**Metabolites in the colon of mice with DSS-induced colitis (positive ion mode)**

C57BL/6 mice were given dextran sulfate sodium (DSS) to induce acute colitis, a widely used model of ulcerative colitis in which the colonic epithelial barrier breaks down and inflammation follows. Whole colon tissue was extracted in cold methanol and profiled by untargeted liquid chromatography-mass spectrometry in positive ion mode, which favours amino acids, bases, carnitines and choline lipids.

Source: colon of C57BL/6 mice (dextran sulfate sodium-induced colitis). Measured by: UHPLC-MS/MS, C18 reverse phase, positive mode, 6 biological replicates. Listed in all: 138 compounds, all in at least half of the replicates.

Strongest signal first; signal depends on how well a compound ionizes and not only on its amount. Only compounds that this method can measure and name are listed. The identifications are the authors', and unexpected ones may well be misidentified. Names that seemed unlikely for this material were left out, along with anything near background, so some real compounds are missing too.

{"rank": 1, "metabolite": "Hypoxanthine"}
{"rank": 2, "metabolite": "Creatine"}
{"rank": 3, "metabolite": "Phenylalanine"}
{"rank": 4, "metabolite": "Nicotinamide"}
{"rank": 5, "metabolite": "Tyrosine"}
{"rank": 6, "metabolite": "Methionine"}
{"rank": 7, "metabolite": "CAR 2:0"}
{"rank": 8, "metabolite": "Valine"}
{"rank": 9, "metabolite": "LPC 18:1"}
{"rank": 10, "metabolite": "LPC 18:2"}
{"rank": 11, "metabolite": "Proline"}
{"rank": 12, "metabolite": "Uracil"}
{"rank": 13, "metabolite": "Carnitine"}
{"rank": 14, "metabolite": "Glutamic acid"}
{"rank": 15, "metabolite": "Betaine"}
{"rank": 16, "metabolite": "Acetylcholine"}
{"rank": 17, "metabolite": "Arginine"}
{"rank": 18, "metabolite": "Pyroglutamic acid"}
{"rank": 19, "metabolite": "LPE 18:1"}
{"rank": 20, "metabolite": "LPC O-18:1"}
{"rank": 21, "metabolite": "CAR 3:0"}
{"rank": 22, "metabolite": "PC 18:2_18:2"}
{"rank": 23, "metabolite": "Kynurenine"}
{"rank": 24, "metabolite": "Glutamine"}
{"rank": 25, "metabolite": "SM 34:1;O2"}
{"rank": 26, "metabolite": "Guanine"}
{"rank": 27, "metabolite": "LPC 20:4"}
{"rank": 28, "metabolite": "LPE 18:0"}
{"rank": 29, "metabolite": "LPC O-16:0"}
{"rank": 30, "metabolite": "Phosphocholine"}
{"rank": 31, "metabolite": "LPC 15:0"}
{"rank": 32, "metabolite": "Nicotinic acid"}
{"rank": 33, "metabolite": "2-Aminoadipic acid"}
{"rank": 34, "metabolite": "3'-AMP"}
{"rank": 35, "metabolite": "CAR 16:0"}
{"rank": 36, "metabolite": "Threonine"}
{"rank": 37, "metabolite": "LPC 22:6"}
{"rank": 38, "metabolite": "LPC 17:0"}
{"rank": 39, "metabolite": "AMP"}
{"rank": 40, "metabolite": "Lysine"}
{"rank": 41, "metabolite": "Cytidine"}
{"rank": 42, "metabolite": "LPE 18:2"}
{"rank": 43, "metabolite": "PC 18:1_20:5"}
{"rank": 44, "metabolite": "S-Lactoylglutathione"}
{"rank": 45, "metabolite": "Inosine"}
{"rank": 46, "metabolite": "LPC 20:3"}
{"rank": 47, "metabolite": "CAR 18:1"}
{"rank": 48, "metabolite": "Glutathione"}
{"rank": 49, "metabolite": "CAR 18:0"}
{"rank": 50, "metabolite": "Ribose"}
{"rank": 51, "metabolite": "7-Ketolithocholic acid"}
{"rank": 52, "metabolite": "CAR 18:2"}
{"rank": 53, "metabolite": "Histidine"}
{"rank": 54, "metabolite": "gamma-Glu-Leu"}
{"rank": 55, "metabolite": "Cys-Gly"}
{"rank": 56, "metabolite": "CAR 20:4"}
{"rank": 57, "metabolite": "Asparagine"}
{"rank": 58, "metabolite": "gamma-Glu-Glu"}
{"rank": 59, "metabolite": "N1-Methyl-4-pyridone-3-carboxamide"}
{"rank": 60, "metabolite": "5-Methyluridine"}
{"rank": 61, "metabolite": "Serine"}
{"rank": 62, "metabolite": "Citrulline"}
{"rank": 63, "metabolite": "S-Adenosylmethionine"}
{"rank": 64, "metabolite": "Pipecolic acid"}
{"rank": 65, "metabolite": "Leu-Pro"}
{"rank": 66, "metabolite": "LPC O-18:0"}
{"rank": 67, "metabolite": "CMP"}
{"rank": 68, "metabolite": "Ergothioneine"}
{"rank": 69, "metabolite": "Ala-Ile"}
{"rank": 70, "metabolite": "LPC 22:5"}
{"rank": 71, "metabolite": "5'-Methylthioadenosine"}
{"rank": 72, "metabolite": "Sphingosine"}
{"rank": 73, "metabolite": "CAR 6:0"}
{"rank": 74, "metabolite": "5-Hydroxyindoleacetic acid"}
{"rank": 75, "metabolite": "Thymine"}
{"rank": 76, "metabolite": "N-Acetylaspartic acid"}
{"rank": 77, "metabolite": "1-Methylnicotinamide"}
{"rank": 78, "metabolite": "S-Adenosylhomocysteine"}
{"rank": 79, "metabolite": "gamma-Glu-Cys"}
{"rank": 80, "metabolite": "Trigonelline"}
{"rank": 81, "metabolite": "N6-Acetyllysine"}
{"rank": 82, "metabolite": "Gly-Val"}
{"rank": 83, "metabolite": "Stercobilin"}
{"rank": 84, "metabolite": "Riboflavin"}
{"rank": 85, "metabolite": "Glucose 6-phosphate"}
{"rank": 86, "metabolite": "Guanidoacetic acid"}
{"rank": 87, "metabolite": "Thiamine"}
{"rank": 88, "metabolite": "Methionine sulfoxide"}
{"rank": 89, "metabolite": "gamma-Glu-Tyr"}
{"rank": 90, "metabolite": "1-Methylhistidine"}
{"rank": 91, "metabolite": "N-Acetylmethionine"}
{"rank": 92, "metabolite": "Tyr-Ala"}
{"rank": 93, "metabolite": "Adenosine"}
{"rank": 94, "metabolite": "Gly-Tyr"}
{"rank": 95, "metabolite": "CAR 16:1"}
{"rank": 96, "metabolite": "gamma-Glu-Met"}
{"rank": 97, "metabolite": "gamma-Glu-Gln"}
{"rank": 98, "metabolite": "N6,N6,N6-Trimethyllysine"}
{"rank": 99, "metabolite": "Glycerol 3-phosphate"}
{"rank": 100, "metabolite": "PE 18:2_18:2"}
{"rank": 101, "metabolite": "Hypotaurine"}
{"rank": 102, "metabolite": "N-Acetylneuraminic acid"}
{"rank": 103, "metabolite": "Ornithine"}
{"rank": 104, "metabolite": "Palmitoylethanolamide"}
{"rank": 105, "metabolite": "Ala-Val"}
{"rank": 106, "metabolite": "Val-Pro"}
{"rank": 107, "metabolite": "CDP-choline"}
{"rank": 108, "metabolite": "N-Acetylornithine"}
{"rank": 109, "metabolite": "N8-Acetylspermidine"}
{"rank": 110, "metabolite": "7-Methylguanine"}
{"rank": 111, "metabolite": "Ala-Leu"}
{"rank": 112, "metabolite": "Stearoyl ethanolamide"}
{"rank": 113, "metabolite": "4-Guanidinobutanoic acid"}
{"rank": 114, "metabolite": "1-Methylguanine"}
{"rank": 115, "metabolite": "Asp-Phe"}
{"rank": 116, "metabolite": "Gly-Leu"}
{"rank": 117, "metabolite": "Methylimidazoleacetic acid"}
{"rank": 118, "metabolite": "Pantetheine"}
{"rank": 119, "metabolite": "2-Methylguanosine"}
{"rank": 120, "metabolite": "UMP"}
{"rank": 121, "metabolite": "Thr-Leu"}
{"rank": 122, "metabolite": "GMP"}
{"rank": 123, "metabolite": "CAR 14:1"}
{"rank": 124, "metabolite": "N-Acetylvaline"}
{"rank": 125, "metabolite": "N-Acetylleucine"}
{"rank": 126, "metabolite": "Val-Phe"}
{"rank": 127, "metabolite": "Leu-Ala"}
{"rank": 128, "metabolite": "Phosphoethanolamine"}
{"rank": 129, "metabolite": "6-Phosphogluconic acid"}
{"rank": 130, "metabolite": "Cystathionine"}
{"rank": 131, "metabolite": "5-Hydroxylysine"}
{"rank": 132, "metabolite": "Glycitein"}
{"rank": 133, "metabolite": "Cholic acid"}
{"rank": 134, "metabolite": "Ala-Gln"}
{"rank": 135, "metabolite": "Deoxyadenosine"}
{"rank": 136, "metabolite": "LPE 16:0"}
{"rank": 137, "metabolite": "Biotin"}
{"rank": 138, "metabolite": "Cystine"}

Hypoxanthine, creatine, nicotinamide and free amino acids such as phenylalanine, tyrosine and methionine rank highest, alongside a series of acylcarnitines and choline-containing lysophospholipids. Stercobilin and 7-ketolithocholic acid are products of gut bacteria and point to luminal material within the samples.